Title: N1,N12-Diacetylspermine

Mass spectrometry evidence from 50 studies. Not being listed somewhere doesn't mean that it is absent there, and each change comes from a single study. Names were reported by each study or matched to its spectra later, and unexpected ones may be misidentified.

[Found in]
feces (Homo sapiens): 12 studies
feces (Mus musculus): 7 studies
urine (Homo sapiens): 3 studies
blood plasma (Homo sapiens): 3 studies
cecal contents (Gallus gallus): 2 studies
cecal contents (Mus musculus): 2 studies
feces (Bos taurus): 1 study
feces (Felis catus): 1 study
HEK293 cells (Homo sapiens): 1 study
colorectal tumor (Homo sapiens): 1 study
HepG2 cells (Homo sapiens): 1 study
colostrum (Homo sapiens): 1 study
HK-2 cells (Homo sapiens): 1 study
saliva (Homo sapiens): 1 study
nasal lavage fluid (Homo sapiens): 1 study
sputum (Homo sapiens): 1 study
blood serum (Homo sapiens): 1 study
patient-derived xenograft tumor (Homo sapiens with Mus musculus): 1 study
breast tumor (Homo sapiens): 1 study
meconium (Homo sapiens): 1 study
Panc 10.05 cells (Homo sapiens): 1 study
feces (Mus musculus with Saccharomyces boulardii): 1 study
feces (Rattus norvegicus): 1 study
cecal content (Rattus norvegicus): 1 study
feces (Rhinolophus ferrumequinum): 1 study
feces (Trachemys scripta elegans): 1 study
supragingival dental plaque (microbial community with Homo sapiens): 1 study

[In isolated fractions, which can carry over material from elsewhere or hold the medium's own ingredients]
urine, extracellular vesicles (Homo sapiens): 1 study
gastric cancer organoids, culture medium (Homo sapiens): 1 study

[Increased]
Charles River (hyperparasitemia-susceptible) vs Jackson (resistant) vendor mice, in cecal content of 7-week-old female C57BL/6 mice: quantified only in Charles River (n=6)
Envigo (hyperparasitemia-susceptible) vs Jackson (resistant) vendor mice, in cecal content of 7-week-old female C57BL/6 mice: quantified only in Envigo (n=6)
PDAC tumor vs non-tumor pancreatic tissue, in pancreatic tissue from patients with pancreatic ductal adenocarcinoma: 3.9x (n=33)
KMT9α siRNA knockdown vs control siRNA (72 h), in human PC-3M prostate cancer cells: quantified only in KMT9α knockdown (n=6)
acute wound edge day 1 vs unwounded skin, in skin biopsies from the lower leg of older human adults: 22x (n=13)
acute wound edge day 7 vs unwounded skin, in skin biopsies from the lower leg of older human adults: 11x (n=13)
chronic venous ulcer edge vs unwounded skin, in skin biopsies from the lower leg of older human adults: 24x (n=9)

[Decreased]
Saccharomyces boulardii vs none, both with acute pancreatitis, in feces of C57BL/6 mice with cerulein-induced acute pancreatitis: 7.6x (n=5)
antibiotic treatment vs untreated, in feces of female C57BL/6J mice: quantified only in control (n=8)